## Metabolites in nasal cavity swabs from healthy adults (positive-ion LC-MS)

Nasal cavity swabs from healthy Han Chinese adults aged 18–44 were extracted with cold methanol–water and analysed by untargeted reverse-phase LC-MS/MS in positive ionization mode. These donors were the healthy controls in a study of depression. Identities rest on spectral library matching and are putative.

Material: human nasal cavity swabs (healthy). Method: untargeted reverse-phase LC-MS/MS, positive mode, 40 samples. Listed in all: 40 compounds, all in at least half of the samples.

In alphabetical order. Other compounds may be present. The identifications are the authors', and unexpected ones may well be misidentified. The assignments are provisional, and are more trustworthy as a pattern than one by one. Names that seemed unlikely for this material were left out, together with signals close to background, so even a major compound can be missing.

| Molecule | Found in |
| --- | --- |
| 4-Acetamidobutanoic acid | 40/40 |
| 9-HODE | 40/40 |
| Adenosine | 40/40 |
| Alanine | 40/40 |
| alpha-Tocopherol | 40/40 |
| Arginine | 40/40 |
| CAR 2:0 | 40/40 |
| CAR 3:0 | 40/40 |
| CAR 5:0 | 40/40 |
| CAR 6:0 | 40/40 |
| Carnitine | 39/40 |
| Cer 18:0;O2/16:0 | 40/40 |
| Cer 18:1;O2/16:0 | 36/40 |
| Choline | 40/40 |
| Citrulline | 40/40 |
| Glutathione disulfide | 40/40 |
| Hypoxanthine | 38/40 |
| Leu-Val | 40/40 |
| LPC 16:0 | 40/40 |
| LPC 18:2 | 30/40 |
| LPE 16:0 | 40/40 |
| LPE 18:1 | 39/40 |
| Nicotinamide | 40/40 |
| Palmitoylethanolamide | 40/40 |
| PC 16:0_16:0 | 40/40 |
| PC 16:0_22:5 | 40/40 |
| PC 18:2_18:2 | 40/40 |
| Phenylalanine | 40/40 |
| Phosphocholine | 27/40 |
| Phytosphingosine | 40/40 |
| Pipecolic acid | 40/40 |
| Proline | 40/40 |
| SM 18:1;O2/16:0 | 40/40 |
| Sphinganine | 40/40 |
| Squalene | 40/40 |
| Stearoyl ethanolamide | 40/40 |
| Taurine | 40/40 |
| Tryptophan | 40/40 |
| Tyrosine | 40/40 |
| Vaccenic acid | 40/40 |

Short-chain acylcarnitines, free carnitine, choline and phosphocholine appear alongside membrane lipids such as phosphatidylcholines, sphingomyelin and ceramides. Squalene, a major component of sebum, and free sphingoid bases point to a contribution from skin of the nasal vestibule as well as from the mucosa.